## Vanillin 4-sulfate

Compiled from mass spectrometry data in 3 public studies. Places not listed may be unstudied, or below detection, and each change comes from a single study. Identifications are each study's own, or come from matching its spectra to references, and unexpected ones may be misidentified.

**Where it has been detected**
* blood plasma (Homo sapiens): 1 study
* meconium (Homo sapiens): 1 study

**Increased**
* feces of female C57BL/6J mice; antibiotic treatment vs untreated: quantified only in antibiotics (n=8)